Title: Tryptamine

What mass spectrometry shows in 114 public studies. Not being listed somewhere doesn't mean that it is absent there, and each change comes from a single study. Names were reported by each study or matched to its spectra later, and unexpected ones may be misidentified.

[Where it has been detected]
• feces (Homo sapiens) — 25 studies
• feces (Mus musculus) — 19 studies
• rumen fluid (Bos taurus) — 8 studies
• cecal contents (Gallus gallus) — 4 studies
• urine (Homo sapiens) — 4 studies
• cecal contents (Mus musculus) — 3 studies
• rectal contents (Bos taurus) — 2 studies
• colon contents (Mus musculus) — 2 studies
• grain (Oryza sativa) — 2 studies
• cecal content (Rattus norvegicus) — 2 studies
• seed (Amaranthus caudatus) — 1 study
• leaf (Amaranthus cruentus) — 1 study
• seed (Amaranthus cruentus) — 1 study
• leaf (Amaranthus hypochondriacus) — 1 study
• seed (Amaranthus hypochondriacus) — 1 study
• seedling (Arabidopsis thaliana) — 1 study
• aerial parts (Arabidopsis thaliana) — 1 study
• rumen fluid (Bos grunniens) — 1 study
• blood serum (Bos grunniens) — 1 study
• feces (Bos taurus) — 1 study
• rectal contents (Capra hircus) — 1 study
• rumen fluid (Capra hircus) — 1 study
• cultured cells (Chaetoceros affinis) — 1 study
• bract (Ephedra monosperma) — 1 study
• feces (Felis catus) — 1 study
• jejunal contents (Gallus gallus) — 1 study
• tempeh (Glycine max with Rhizopus sp.) — 1 study
• blood plasma (Homo sapiens) — 1 study
• cultured cells (Micromonas pusilla) — 1 study
• brain (Mus musculus) — 1 study
• intestinal contents (Mus musculus) — 1 study
• colonic contents (Mus musculus) — 1 study
• gut contents (Mus musculus) — 1 study
• rumen fluid (Ovis aries) — 1 study
• colonic contents (Ovis aries) — 1 study
• feces (Ovis aries) — 1 study
• rumen contents (Ovis aries) — 1 study
• leaf (Polygonatum kingianum) — 1 study
• cultured cells (Prymnesium polylepis) — 1 study
• feces (Rattus norvegicus) — 1 study
• intestinal contents (Siniperca chuatsi) — 1 study
• ovary (Solanum lycopersicum) — 1 study
• shoot (Solanum tuberosum) — 1 study
• feces (Sus scrofa) — 1 study
• cecal content (Sus scrofa) — 1 study
• colon contents (Sus scrofa) — 1 study
• jejunal contents (Sus scrofa) — 1 study
• feces (Trachemys scripta elegans) — 1 study
• anther (Triticum aestivum with Fusarium graminearum) — 1 study
• leaf (Zea mays) — 1 study
• in vitro gut microbiota fermentation (microbial community with Mus musculus) — 1 study
• cecal microbiota culture (microbial community with Mus musculus) — 1 study

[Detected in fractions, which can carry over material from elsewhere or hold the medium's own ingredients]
• seawater, dissolved fraction (microbial community) — 2 studies
• root, root exudates (Musa acuminata) — 1 study
• seawater, dissolved metabolites (Plexaura homomalla) — 1 study
• seawater, dissolved metabolites (Porites astreoides) — 1 study
• seawater, dissolved metabolites (Siderastrea siderea) — 1 study
• gut microbiome culture, culture medium (microbial community) — 1 study
• coral reef seawater, dissolved fraction (microbial community) — 1 study
• hydrothermal vent fluid, dissolved organic matter (microbial community) — 1 study
• coral reef seawater, dissolved organic matter (microbial community) — 1 study

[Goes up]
• indeterminate chronic Chagas disease vs healthy donors [human blood plasma]: 2-fold (n=25)
• fourth vs first developmental stage, bracts [bracts of field-grown Ephedra monosperma plants]: 2.1-fold (n=3)
• nitrogen stress vs nutrient replete [cultured cells of the raphidophyte Heterosigma akashiwo CCMP2393]: 2.5-fold (n=3)
• nitrogen stress vs nutrient replete [cultured cells of the haptophyte Prymnesium (Chrysochromulina) polylepis CCMP1757]: 5.9-fold (n=3)
• post-cholecystectomy diarrhea vs healthy [human stool]: 4.2-fold (n=17)
• anemia of chronic renal failure vs healthy controls [feces of adults]: 2-fold (n=20)
• black rice varieties vs brown rice varieties [mature unmilled grains of Asian rice (Oryza sativa) varieties]: 4.5-fold (n=4)
• black rice varieties vs red rice varieties [mature unmilled grains of Asian rice (Oryza sativa) varieties]: 3.2-fold (n=24)
• hd4 mutant vs wild type [dehusked grain of Hassawi red rice (Oryza sativa)]: 2.9-fold (n=3)
• multiplex Hd2/Hd4/Hd5/GS3/GN1a/Sd1 mutant vs wild type [dehusked grain of Hassawi red rice (Oryza sativa)]: 2.1-fold (n=3)
• PEG-6000 osmotic stress (48 h) vs before treatment [leaves of Zea mays B73 seedlings]: 2.9-fold (n=3)
• cultivar Emerald Tassels vs Coral Fountain [leaves of 2-month-old greenhouse-grown Amaranthus caudatus plants]: 6.6-fold (n=3)

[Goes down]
• Charles River (hyperparasitemia-susceptible) vs Jackson (resistant) vendor mice [cecal content of 7-week-old female C57BL/6 mice]: 1.6-fold (n=6)
• intratracheal LPS (8 h) vs saline [colonic contents of male C57BL/6 mice]: 6.7-fold (n=6)
• DSS-induced colitis vs healthy [feces of mice]: 14-fold (n=9)
• high-fat diet vs control diet [feces of mice]: 140-fold (n=3)
• antibiotic treatment vs untreated [feces of female C57BL/6J mice]: 4.4-fold (n=8)
• cultivar Hopi Red Dye vs Golden Giant [leaves of 2-month-old greenhouse-grown Amaranthus cruentus plants]: 9.5-fold (n=3)
• pollinated vs unpollinated, 4 days after anthesis, wild type [ovaries of Solanum lycopersicum cv. Micro-Tom plants]: 1.8-fold (n=6)
• arr1,10,12 triple mutant vs wild type, without NaCl [whole 11-day-old Arabidopsis thaliana seedlings grown on agar plates]: 2.9-fold (n=3)

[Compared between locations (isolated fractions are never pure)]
• stem vs bract, first developmental stage [Ephedra monosperma]: 14-fold lower (n=3)
• stem vs bract, second developmental stage [Ephedra monosperma]: 13-fold lower (n=3)
• stem vs bract, third developmental stage [Ephedra monosperma]: 17-fold lower (n=3)
• stem vs bract, fourth developmental stage [Ephedra monosperma]: 31-fold lower (n=3)